Small molecules in Bacillus subtilis culture supernatants in nutrient broth, positive-ion LC-MS

Supernatants from ten Bacillus subtilis strains grown for 24 hours in nutrient broth were freeze-dried, redissolved in RPMI 1640 medium, extracted with cold methanol and analysed by untargeted liquid chromatography–mass spectrometry. Four strains suppress African swine fever virus replication in pig macrophages and six do not; this list pools every strain.

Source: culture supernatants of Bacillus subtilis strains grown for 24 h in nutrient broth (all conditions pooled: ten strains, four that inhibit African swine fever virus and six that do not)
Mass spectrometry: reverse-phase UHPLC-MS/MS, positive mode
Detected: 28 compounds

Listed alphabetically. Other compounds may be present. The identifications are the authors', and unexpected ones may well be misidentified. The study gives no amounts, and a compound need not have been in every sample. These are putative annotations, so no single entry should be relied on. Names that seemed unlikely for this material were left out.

5'-Methylthioadenosine
Adenosine
Ala-Gln
AMP
Asparagine
Aspartic acid
Betaine
cAMP
Choline
CMP
Cyclo(Pro-Tyr)
Cystine
Deoxyadenosine
Glutathione
Hypoxanthine
Leu-Pro
Nicotinamide
Phe-Phe
Phenethylamine
Pipecolic acid
Pyroglutamic acid
Riboflavin
Tetramethylpyrazine
Thr-Leu
Threonine
Tryptophan
Val-Pro
Val-Ser

Tetramethylpyrazine, a volatile flavour compound well known from Bacillus subtilis fermentations, is among the identifications, as is the cyclic dipeptide cyclo(Pro-Tyr). Nucleosides, short peptides, choline and betaine are typical of peptone- and meat-extract-based broths, and some vitamins or amino acids may derive from the RPMI medium used to redissolve the samples.